## Serum metabolites of Hu sheep lambs around weaning, positive-ion LC-MS

Blood serum was taken from Hu sheep lambs, a prolific Chinese breed, between 30 and 50 days of age, before and after weaning. The lambs were weaned abruptly or with one or two rounds of intermittent separation from the ewe. Samples from all time points and weaning strategies are pooled here, and metabolites were profiled by untargeted reverse-phase LC-MS in positive-ion mode.

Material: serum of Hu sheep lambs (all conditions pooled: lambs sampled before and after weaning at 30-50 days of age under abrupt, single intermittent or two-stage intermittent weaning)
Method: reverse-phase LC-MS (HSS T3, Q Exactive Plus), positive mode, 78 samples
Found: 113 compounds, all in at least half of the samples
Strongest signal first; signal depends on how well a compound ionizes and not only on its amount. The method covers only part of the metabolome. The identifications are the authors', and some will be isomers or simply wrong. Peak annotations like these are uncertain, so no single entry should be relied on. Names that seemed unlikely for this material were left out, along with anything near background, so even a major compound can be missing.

1. Betaine
2. Isoleucine
3. Hypoxanthine
4. LPC 18:2
5. Tyrosine
6. Tryptophan
7. Creatine
8. LPC 18:0
9. Arginine
10. Carnitine
11. CAR 2:0
12. Creatinine
13. LPC 18:1
14. Kynurenine
15. 3-Methylhistidine
16. Trimethylamine N-oxide
17. Phenylacetylglycine
18. Hippuric acid
19. Pyroglutamic acid
20. Pipecolic acid
21. Methionine
22. LPC 16:1
23. Trimethyllysine
24. Xanthine
25. Glycocholic acid
26. CAR 3:0
27. CAR 4:0
28. Glutamine
29. Glutamic acid
30. LPC 17:0
31. Citric acid
32. Cholic acid
33. Inosine
34. Histidine
35. Dimethylarginine
36. Glu-Leu
37. Indole-3-acetic acid
38. Pro-Hyp
39. Methionine sulfoxide
40. LPE 18:0
41. CAR 16:0
42. CAR 18:1
43. LPC 22:6
44. Taurocholic acid
45. Pantothenic acid
46. LPC P-16:0
47. Lysine
48. Acetoacetic acid
49. Proline
50. Glycerophosphocholine
51. Taurochenodeoxycholic acid
52. 1-Methylguanosine
53. 1-Methylhistidine
54. Retinol
55. Uridine
56. Carnosine
57. Deoxycarnitine
58. S1P
59. Glycochenodeoxycholic acid
60. Cytidine
61. Taurodeoxycholic acid
62. N6-Acetyllysine
63. 1-Methyladenosine
64. Cholesterol
65. gamma-Glu-Phe
66. Cinnamoylglycine
67. Indole-3-propionic acid
68. 5-Hydroxyindoleacetic acid
69. Sphingosine
70. CAR 12:1
71. gamma-Glu-Tyr
72. 3-Hydroxyisovalerylcarnitine
73. Alanine
74. Enterolactone
75. Kynurenic acid
76. CAR 16:1
77. N2,N2-Dimethylguanosine
78. Isovalerylglycine
79. Indolelactic acid
80. Guanosine
81. CAR 18:0
82. 3-Methyl-2-oxobutanoic acid
83. CAR 17:0
84. Corticosterone
85. Citrulline
86. CAR 5:1
87. CAR 14:1
88. CAR 15:0
89. 3-Methylglutarylcarnitine
90. Docosahexaenoic acid
91. CAR 18:2
92. Hexanoylglycine
93. CAR 10:1
94. Ornithine
95. 3-Methylcrotonylglycine
96. Leu-Val
97. Thymidine
98. Chenodeoxycholic acid
99. Threonine
100. CAR 12:0
101. Cortisone
102. Cortisol
103. 4-Hydroxyhippuric acid
104. Clupanodonic acid
105. Daidzein 7-O-glucuronide
106. 3-Hydroxyanthranilic acid
107. Capryloylglycine
108. LPC O-16:0
109. Uric acid
110. 5-Hydroxylysine
111. Deoxycholic acid
112. CAR 10:0;OH
113. Deoxycytidine

Betaine, isoleucine, aromatic amino acids, creatine, lysophosphatidylcholines and short-chain acylcarnitines such as acetylcarnitine lead the list. Glycine conjugates of microbial aromatic acids, such as hippuric acid and phenylacetylglycine, are prominent, consistent with a developing rumen and gut microbiota. Serum was left to clot at room temperature, which can raise purine breakdown products such as hypoxanthine. Lambs were sampled more than once, before and after weaning, so the replicates are not all from separate animals.